**Phe-Trp**

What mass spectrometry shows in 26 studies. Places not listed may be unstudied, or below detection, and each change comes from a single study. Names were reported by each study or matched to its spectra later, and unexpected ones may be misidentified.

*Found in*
  blood plasma (Homo sapiens)	5 studies
  blood serum (Homo sapiens)	2 studies
  feces (Mus musculus)	2 studies
  cultured cells (Alexandrium pacificum)	1 study
  jejunal contents (Bos taurus)	1 study
  blood plasma (Canis lupus familiaris)	1 study
  intestinal contents (Cyprinus carpio)	1 study
  hepatopancreas (Eriocheir sinensis)	1 study
  cecal contents (Gallus gallus)	1 study
  jejunal contents (Gallus gallus)	1 study
  saliva (Homo sapiens)	1 study
  tumor-associated macrophages (Mus musculus)	1 study
  cecal contents (Mus musculus)	1 study
  liver (Mus musculus)	1 study
  hepatocellular carcinoma (Mus musculus)	1 study
  colon contents (Mus musculus)	1 study
  intestinal contents (Mus musculus)	1 study
  gut contents (Mus musculus)	1 study

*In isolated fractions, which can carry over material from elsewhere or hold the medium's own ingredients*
  cultured cells, culture medium (Enterococcus faecium)	1 study
  cultured cells, culture medium (Streptomyces sp. HU2014)	1 study